**Metabolite changes in Plasmodium falciparum trophozoites after 30 minutes of dihydroartemisinin**

Purified trophozoite-stage Plasmodium falciparum 3D7 in human red blood cells were exposed for 30 min to dihydroartemisinin, the active metabolite of artemisinin drugs, at ten times its 50% inhibitory concentration, or to DMSO vehicle. Dihydroartemisinin is activated by iron or haem released as the parasite digests host haemoglobin, and it then damages many parasite proteins. Metabolites were measured by HILIC LC-MS in negative ion mode.

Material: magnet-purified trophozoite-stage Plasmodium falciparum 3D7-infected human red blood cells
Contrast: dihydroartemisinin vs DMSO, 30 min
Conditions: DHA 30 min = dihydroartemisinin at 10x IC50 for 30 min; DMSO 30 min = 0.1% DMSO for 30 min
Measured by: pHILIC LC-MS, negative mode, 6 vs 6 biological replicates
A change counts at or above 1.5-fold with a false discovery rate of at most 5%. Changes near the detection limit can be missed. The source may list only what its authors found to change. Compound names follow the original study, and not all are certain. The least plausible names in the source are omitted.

Of 3 compounds compared, none was higher and 1 lower in “DHA 30 min” than in “DMSO 30 min”.

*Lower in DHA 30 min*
{"compound": "Leu-Leu", "fold": "1.8×", "replicates agreeing": "6/6"}

The dipeptide Leu-Leu falls, by under twofold. Short peptides like this arise mainly from the parasite's digestion of host haemoglobin in its food vacuole. The six replicates per group are triplicate cultures from two independent experiments, not six independent ones.